## Metabolites identified in human feces from colorectal cancer patients and healthy adults (negative ion mode)

Stool samples from people with colorectal cancer and from healthy adults were extracted with cold methanol and profiled by untargeted liquid chromatography–tandem mass spectrometry in negative ion mode. The study set out to relate gut fungi and bacteria to fecal metabolites and trace elements in colorectal cancer. Feces hold compounds from the diet, the host and the gut microbes together, so this list reflects all three sources.

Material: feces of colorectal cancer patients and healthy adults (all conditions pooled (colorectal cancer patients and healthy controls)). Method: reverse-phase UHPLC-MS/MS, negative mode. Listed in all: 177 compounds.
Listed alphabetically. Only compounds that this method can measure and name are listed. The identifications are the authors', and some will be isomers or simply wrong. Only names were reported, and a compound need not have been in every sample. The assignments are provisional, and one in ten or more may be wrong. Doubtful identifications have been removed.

- 1,3,7-Trimethyluric acid
- 1,7-Dimethyluric acid
- 1-Methyluric acid
- 1-Methylxanthine
- 12,13-DiHOME
- 13-HODE
- 2'-Deoxyinosine
- 2,3-Dihydroxybenzoic acid
- 2-Furoic acid
- 2-Hydroxy-3-methylbutyric acid
- 2-Hydroxybutyric acid
- 2-Hydroxyglutaric acid
- 2-Hydroxyisocaproic acid
- 2-Hydroxyphenylacetic acid
- 2-Hydroxyvaleric acid
- 2-Isopropylmalic acid
- 2-Oxobutanoic acid
- 2-Oxoglutaric acid
- 3,7-Dimethyluric acid
- 3-Hydroxy-3-methylglutaric acid
- 3-Hydroxyanthranilic acid
- 3-Hydroxybenzoic acid
- 3-Hydroxybutyric acid
- 3-Hydroxycinnamic acid
- 3-Hydroxydecanoic acid
- 3-Hydroxymyristic acid
- 3-Oxocholic acid
- 3-Phosphoglyceric acid
- 4-Acetamidobutanoic acid
- 4-Aminobenzoic acid
- 4-Ethylphenol
- 4-Hydroxybenzaldehyde
- 4-Hydroxybenzoic acid
- 4-Hydroxyphenyllactic acid
- 4-Hydroxyphenylpyruvic acid
- 4-Pyridoxic acid
- 5-Dehydroshikimic acid or Shikimic acid
- 7-Ketolithocholic acid
- 9,10-DiHOME
- Acetylglycine
- Adipic acid
- Adrenic acid
- Ala-Leu
- Arabinose
- Arabitol
- Arachidic acid
- Arachidonic acid
- Asparagine
- Azelaic acid
- Caffeic acid
- Capric acid
- Caprylic acid
- Chenodeoxycholic acid
- cis-Aconitic acid
- Citramalic acid
- Citric acid
- Citrulline
- CMP
- Deoxycholic acid
- Deoxycytidine
- Deoxyguanosine
- Deoxyuridine
- Desaminotyrosine
- Dihomo-gamma-linolenic acid
- Docosahexaenoic acid
- Docosapentaenoic acid
- Dodecanedioic acid
- Equol
- FA 20:1
- FA 20:2
- FA 22:5
- Ferulic acid
- FMN
- Fructose
- Galacturonic acid
- gamma-Glu-Leu
- Genistein
- Gluconic acid
- Glucose
- Glucuronic acid
- Glutamic acid
- Glutamine
- Gly-Tyr
- Glyceric acid
- Glycerol 3-phosphate
- Glycocholic acid
- Glycodeoxycholic acid
- Glycolithocholic acid
- Glycoursodeoxycholic acid
- GMP
- Guanosine
- Hesperetin
- Hexadecanedioic acid
- Homovanillic acid
- Hydrocinnamic acid
- Imidazolelactic acid
- IMP
- Indolelactic acid
- Indoxyl sulfate
- Isobutyrylglycine
- Isovalerylglycine
- Kaempferol
- Ketoleucine
- Kynurenine
- Lactose
- Lauric acid
- Leu-Pro
- Lithocholic acid
- LPA 16:0
- LPA 18:1
- LPA 18:2
- LPC 14:0
- LPC 15:0
- LPC 16:0
- LPC 16:1
- LPC 17:0
- LPC 18:0
- LPC 18:1
- LPC 18:2
- LPC 18:3
- LPC 20:4
- LPC 22:6
- LPE 14:0
- LPE 18:0
- LPE 18:1
- LPE 18:2
- LPE 20:4
- LPE 22:6
- LPG 16:0
- LPI 16:0
- LPI 20:4
- LPS 16:0
- LPS 18:2
- Lysine
- Malic acid
- Malonic acid
- Maltotetraose
- Maltotriose
- Methionine sulfoxide
- Methylmalonic acid
- Methylsuccinic acid
- N-Acetylalanine
- N-Acetylasparagine
- N-Acetylaspartic acid
- N-Acetylglucosamine
- N-Acetylglutamic acid
- N-Acetylmethionine
- N-Acetylneuraminic acid
- N-Acetylphenylalanine
- N-Acetyltryptophan
- N-Acetyltyrosine
- N-Acetylvaline
- Nicotinuric acid
- Orotic acid
- Palmitic acid
- Pentadecanoic acid
- Phenylacetylglutamine
- Picolinic acid
- Pimelic acid
- Protoporphyrin IX
- Pseudouridine
- Quercetin
- Quinic acid
- Quinolinic acid
- Riboflavin
- Ribose
- Serine
- Stearic acid
- Suberic acid
- Succinic acid
- Threonine
- Tryptophan
- UMP
- Uric acid
- Uridine
- Valeric acid
- Xanthosine

Secondary bile acids such as deoxycholic, lithocholic and 7-ketolithocholic acid appear alongside primary and glycine-conjugated forms, consistent with bacterial bile acid conversion in the colon. Microbial products of diet are well represented, including desaminotyrosine, equol, 4-ethylphenol and indoxyl sulfate, as are caffeine breakdown products such as methylated uric acids and 1-methylxanthine. The list covers both groups together, so it says nothing about differences between patients and controls.